12-HETE

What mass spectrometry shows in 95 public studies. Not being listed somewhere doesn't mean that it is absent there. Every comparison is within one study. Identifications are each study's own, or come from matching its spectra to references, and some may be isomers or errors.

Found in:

blood serum (Mus musculus); 26 studies
blood serum (Homo sapiens); 13 studies
liver (Mus musculus); 7 studies
blood serum (Rattus norvegicus); 7 studies
blood plasma (Homo sapiens); 6 studies
blood plasma (Mus musculus); 5 studies
feces (Mus musculus); 3 studies
saliva (Homo sapiens); 2 studies
heart (Mus musculus); 2 studies
brain (Mus musculus); 2 studies
colon (Mus musculus); 2 studies
quadriceps muscle (Mus musculus); 2 studies
blood plasma (Rattus norvegicus); 2 studies
blood serum (Canis lupus familiaris); 1 study
blood serum (Felis catus); 1 study
liver (Gallus gallus); 1 study
myometrium (Homo sapiens); 1 study
colostrum (Homo sapiens); 1 study
diabetic foot ulcer (Homo sapiens with Staphylococcus aureus); 1 study
platelets (Homo sapiens); 1 study
786-O xenograft tumor (Homo sapiens with Mus musculus); 1 study
skin (Homo sapiens); 1 study
leukocytes (Homo sapiens); 1 study
colorectum (Homo sapiens); 1 study
pancreas (Homo sapiens); 1 study
hepatocellular carcinoma (Mus musculus); 1 study
skin wound (Mus musculus); 1 study
skin (Mus musculus); 1 study
gastrocnemius muscle (Mus musculus); 1 study
microglia (Mus musculus); 1 study
bronchoalveolar lavage fluid (Mus musculus); 1 study
placenta (Mus musculus); 1 study
fetal serum (Mus musculus); 1 study
bronchoalveolar lavage fluid (Mus musculus with Influenza A virus); 1 study
blood serum (Mus musculus with Babesia microti); 1 study
longissimus dorsi muscle (Ovis aries); 1 study
liver (Rattus norvegicus); 1 study
feces (Rattus norvegicus); 1 study

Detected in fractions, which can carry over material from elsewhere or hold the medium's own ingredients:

platelets, releasate (Homo sapiens); 1 study

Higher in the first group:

blood plasma of male Sprague-Dawley rats; high-fat high-fructose diet vs basal diet (10 weeks): 1.6-fold (n=6)
blood serum of female C57BL/6 mice; E. coli bladder infection (day 3) vs uninfected: 4-fold (n=6)
bronchoalveolar lavage fluid of C57BL/6 mice; influenza PR8 infection (19 days) vs mock (PBS, 19 days): 3.8-fold (n=4)
bronchoalveolar lavage fluid of C57BL/6 mice; influenza PR8 infection (6 days) vs mock (PBS, 19 days): 7.4-fold (n=4)
bronchoalveolar lavage fluid of C57BL/6 mice; influenza PR8 infection (9 days) vs mock (PBS, 19 days): 6.4-fold (n=4)
bronchoalveolar lavage fluid of C57BL/6 mice; influenza PR8 infection (day 6) vs PBS mock: 4.6-fold (n=5)
bronchoalveolar lavage fluid of C57BL/6 mice; influenza PR8 infection (day 9) vs PBS mock: 3.3-fold (n=5)
bronchoalveolar lavage fluid of C57BL/6 mice; influenza X31 day 7 vs mock (PBS, day 13): 2.6-fold (n=4)
bronchoalveolar lavage fluid of C57BL/6 mice; influenza X31 day 10 vs mock (PBS, day 13): 2.7-fold (n=4)
bronchoalveolar lavage fluid of C57BL/6 mice; influenza PR8 day 6 vs mock (PBS, day 13): 2.4-fold (n=4)
bronchoalveolar lavage fluid of C57BL/6 mice; influenza PR8 day 9 vs mock (PBS, day 13): 3.2-fold (n=4)
liver of adult male C57BL/6J mice; high-fat diet vs standard diet, NQO1 transgenic: 1.7-fold (n=5)
washed platelets isolated from blood of healthy human donors; collagen-related peptide 5 µg/ml (5 min) vs unstimulated: 38-fold (n=5)
supernatant (releasate) of washed platelets isolated from blood of healthy human donors; thrombin 1 U/ml (5 min) vs unstimulated: 94-fold (n=5)
supernatant (releasate) of washed platelets isolated from blood of healthy human donors; collagen-related peptide 1 µg/ml (5 min) vs unstimulated: 67-fold (n=5)
supernatant (releasate) of washed platelets isolated from blood of healthy human donors; collagen-related peptide 5 µg/ml (5 min) vs unstimulated: 250-fold (n=5)
skin biopsies from the lower leg of older human adults; acute wound edge day 1 vs unwounded skin: 1.7-fold (n=13)
skin biopsies from the lower leg of older human adults; acute wound edge day 7 vs unwounded skin: 2.3-fold (n=13)
skin biopsies from the lower leg of older human adults; chronic venous ulcer edge vs unwounded skin: 1.8-fold (n=9)

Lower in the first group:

blood serum of adult female C57BL/6 mice; 100 g/kg wheat germ extract diet vs control diet (12 weeks): 1.6-fold (n=8)
serum of female BALB/c mice; Babesia microti infection, 9 days vs non-infected: 30-fold (n=8)
gastrocnemius muscle of adult female C57BL/6J mice; cecal transfer from exercise-trained vs sedentary donors, both with hindlimb immobilization: 2-fold (n=9)
hearts of 15-week-old male FVB mice; ERRα knockout vs wild type: 1.8-fold (n=8)
hearts of 15-week-old male FVB mice; ErbB2 knock-in plus ERRα knockout vs wild type: 2.4-fold (n=8)
pancreatic tissue from patients with pancreatic ductal adenocarcinoma; PDAC tumor vs non-tumor pancreatic tissue: 2.1-fold (n=33)
biofilm-infected diabetic skin wound tissue of C57BL/6J mice; Rhein hydrogel vs vehicle: 2.3-fold (n=3)